# Itaconic acid

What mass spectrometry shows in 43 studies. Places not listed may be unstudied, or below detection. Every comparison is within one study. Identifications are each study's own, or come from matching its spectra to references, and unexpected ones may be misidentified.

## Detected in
* RAW264.7 cells (Mus musculus) [3 studies]
* bone marrow-derived macrophages (Mus musculus) [3 studies]
* liver (Mus musculus) [3 studies]
* blood serum (Homo sapiens) [2 studies]
* feces (Homo sapiens) [2 studies]
* heart (Mus musculus) [2 studies]
* feces (Mus musculus) [2 studies]
* blood serum (Mus musculus) [2 studies]
* immortalized bone marrow-derived macrophages (Mus musculus) [2 studies]
* cerebrospinal fluid (Canis lupus familiaris) [1 study]
* bronchial epithelial lining fluid (Homo sapiens) [1 study]
* urine (Homo sapiens) [1 study]
* patient-derived xenograft tumor (Homo sapiens with Mus musculus) [1 study]
* breast tumor (Homo sapiens) [1 study]
* blood plasma (Homo sapiens) [1 study]
* ascending aorta (Homo sapiens) [1 study]
* THP-1 cells (Homo sapiens) [1 study]
* enthesis interstitial fluid (Mus musculus) [1 study]
* hepatocellular carcinoma (Mus musculus) [1 study]
* colon contents (Mus musculus) [1 study]
* BV-2 cells (Mus musculus) [1 study]
* tumor-associated macrophages (Mus musculus) [1 study]
* colon (Mus musculus) [1 study]
* gastrocnemius muscle (Mus musculus) [1 study]
* lung (Mus musculus) [1 study]
* liver tumor (Mus musculus) [1 study]
* J2 macrophages (Mus musculus) [1 study]
* J2 macrophages (Mus musculus with Cowpox virus) [1 study]
* blood plasma (Mus musculus) [1 study]
* placenta (Mus musculus) [1 study]
* kidney (Rattus norvegicus) [1 study]

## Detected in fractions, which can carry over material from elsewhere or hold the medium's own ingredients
* root apoplastic fluid, culture medium (Brassica rapa with Pseudomonas sp.) [1 study]
* bone marrow-derived macrophages, culture medium (Mus musculus) [1 study]

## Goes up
* thoracic aortic aneurysm vs non-diseased aorta — surgically resected human ascending aorta tissue — 1.7x (n=21)
* LPS (4 h) then ATP (30 min) vs unstimulated, wild type — culture supernatant of mouse bone marrow-derived macrophages — 3.8x (n=8)
* LPS (4 h) then ATP (30 min) vs unstimulated, Nlrp3 knockout — culture supernatant of mouse bone marrow-derived macrophages — 1.8x (n=8)
* LPS (6 h) vs unstimulated — bone marrow-derived macrophages from male C57BL/6 mice, differentiated with L929-conditioned medium — 5.4x (n=4)
* IFN-γ (overnight) vs unstimulated — bone marrow-derived macrophages from male C57BL/6 mice, differentiated with L929-conditioned medium — 11x (n=4)
* IFN-γ priming vs none, both LPS-stimulated — bone marrow-derived macrophages from male C57BL/6 mice, differentiated with L929-conditioned medium — 2.3x (n=4)
* stroke ipsilateral vs sham, 1 day — brain tissue (cortex, hippocampus and thalamus) of male C57BL/6J mice — 9.7x (n=6)
* stroke ipsilateral vs sham, 2 weeks — brain tissue (cortex, hippocampus and thalamus) of male C57BL/6J mice — 11x (n=6)
* DSS-induced colitis vs healthy control — colon tissue of male C57BL/6 mice — 5.8x (n=6)
* myocardial ischemia-reperfusion (infarct border zone) vs sham — left ventricular myocardium of male C57BL/6J mice — quantified only in ischemia-reperfusion (n=8)
* cigarette smoke vs filtered air, 3 months — lung of female ApoE-/- mice — 4.2x (n=9)
* cigarette smoke vs filtered air, 6 months — lung of female ApoE-/- mice — 3.3x (n=9)
* LPS (1 µg/ml, 24 h) vs vehicle — mouse RAW 264.7 macrophage cells — 2.9x (n=7)

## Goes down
* smoking cessation after 3 months vs continued cigarette smoke, 6 months — lung of female ApoE-/- mice — 2.1x (n=9)

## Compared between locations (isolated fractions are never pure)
* ipsilateral vs contralateral hemisphere, 1 day after stroke — brain tissue (cortex, hippocampus and thalamus) of male C57BL/6J mice — 7.8x higher (n=7)
* ipsilateral vs contralateral hemisphere, 2 weeks after stroke — brain tissue (cortex, hippocampus and thalamus) of male C57BL/6J mice — 7.5x higher (n=6)
* ipsilateral vs contralateral hemisphere, 4 weeks after stroke — brain tissue (cortex, hippocampus and thalamus) of male C57BL/6J mice — 5.9x higher (n=7)
* ipsilateral vs contralateral hemisphere, 8 weeks after stroke — brain tissue (cortex, hippocampus and thalamus) of male C57BL/6J mice — 3.5x higher (n=6)